== Metabolites in conditioned MRS medium from Lacticaseibacillus rhamnosus M2b cultures (HILIC, negative ion mode) ==

Lacticaseibacillus rhamnosus strain M2b was grown anaerobically for 48 hours in MRS broth, and the culture medium was collected after the bacterial cells were removed by centrifugation. MRS is a rich medium built from peptones, beef and yeast extracts, glucose, citrate and acetate. Spent medium therefore holds unconsumed ingredients alongside compounds the bacteria released. The strain was studied as a possible source of anti-inflammatory metabolites such as β-hydroxybutyrate.

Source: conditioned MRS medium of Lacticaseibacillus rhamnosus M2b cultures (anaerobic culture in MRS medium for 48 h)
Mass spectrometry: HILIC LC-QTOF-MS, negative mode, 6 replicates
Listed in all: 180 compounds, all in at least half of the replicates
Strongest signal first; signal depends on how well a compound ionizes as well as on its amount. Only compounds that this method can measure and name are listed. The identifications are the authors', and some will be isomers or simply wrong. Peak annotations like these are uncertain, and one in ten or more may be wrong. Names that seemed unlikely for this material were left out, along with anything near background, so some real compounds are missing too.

Galactose
Arabinose
Citric acid
Uridine
Inosine
Arginine
UMP
2-Hydroxyisocaproic acid
Tryptophan
Succinic acid
Glucose or Fructose or myo-Inositol
FA 16:1
Adenosine
Fructose 6-phosphate
Hydroxyphenyllactic acid
Aconitic acid
Cytidine 3'-monophosphate
Pyridoxal
Histidine
Aspartic acid
2-Hydroxy-3-methylbutyric acid
Adenine
3-Methyl-2-oxobutanoic acid
Pseudouridine
Lactic acid
Phenyllactic acid
Citrulline
Alanine
Creatinine
3-Phosphoglyceric acid
Glycerol 3-phosphate
Tyrosine
Threonine
Creatine
Glucose 6-phosphate
Xanthine
Anthranilic acid
Gluconic acid
Citramalic acid or 2-Hydroxyglutaric acid
Malic acid
GMP
Asp-Ile
Val-Thr
Orotic acid
Cystathionine
Glycine
Serine
Allantoin
dGMP
Indolelactic acid
Pantothenic acid
Nicotinic acid
Maltose
Glu-Leu
Pyroglutamic acid
2-Hydroxybutyric acid
Asp-Val or Val-Asp
Ketoleucine
Val-Lys
2'-Deoxyinosine
Dihydroxyacetone phosphate
Pro-Gly
Fructose 1,6-bisphosphate
Erythrose 4-phosphate
CMP
Phosphoethanolamine
Cyclo(Tyr-Leu)
3-Hydroxybutyric acid
Pyruvic acid
AMP
Fumaric acid
Phosphoenolpyruvic acid
Asparagine
Lauric acid
dTMP
Asn-Asp
Asn-Ala
Pro-Tyr
2-Isopropylmalic acid
Asn-Ile
10-Hydroxystearic acid
Asp-Lys
Pro-Lys
Uric acid
Glyceric acid
Cytidine
UDP-glucose
Phenylpyruvic acid
Hypoxanthine
Asn-Glu
Ribose
Asp-Gly
Val-Ala
Phenylacetic acid
S-Adenosylhomocysteine
Asn-Pro
Pro-Met
Cyclo(Gly-Pro)
Asn-Lys
Asp-Glu
Palmitic acid
Arg-Ser or Ser-Arg
Mannitol
4-Hydroxyphenylacetic acid
Val-Leu
Thymidine
Phosphoserine
Val-Ile
Deoxyribose 1-phosphate
Dihydrouracil
Asn-Arg
Arg-Asp
Arg-Ile or Arg-Leu
Thr-Leu
Guanine
Ala-Arg
Pro-Arg
Phe-His
ADP
dCMP
UDP
Pyridoxine
Glutathione
Trp-Leu
Trp-Ser
Glutamine
Asp-Arg
Asn-Gln
Carbamoylaspartic acid
Asn-Ser
Trp-Thr
Arg-Gly
Thr-Glu
Riboflavin
IMP
Ala-Ala
Val-Gln
Trp-Gly
6-Phosphogluconic acid
Phe-Gly
CDP
Arg-Trp
GDP
Allantoic acid
Arg-Lys
NMN
3-Isopropylmalic acid
Trp-Ala
Trp-Pro
Cyclo(His-Pro)
Cys-Gly
Ala-Ser
Asn-Gly
Pyridoxal 5'-phosphate
Arg-Glu
Cysteine
FA 18:1
Deoxycytidine
Arg-Thr
Tyr-Pro
Val-Val
Thr-Pro
CDP-choline
N-Acetylglucosamine
Butyric acid
dAMP
4-Hydroxyphenylpyruvic acid
Tyr-Thr
Pro-Glu
Ala-Ile
Arg-Val
Thr-Val
Tyr-Val
CTP
Phe-Ile
Deoxyuridine
Asn-Tyr
Cystine
beta-Alanine
Capric acid

The most intense signals include sugars such as galactose and arabinose, citrate (a component of MRS), and the nucleosides uridine and inosine. Phenyllactic, hydroxyphenyllactic and 2-hydroxyisocaproic acids also appear; these are typical lactic acid bacterial products made by reducing keto acids derived from amino acids. Because the medium itself is rich, these intensities cannot separate what the bacteria made from what the broth already contained.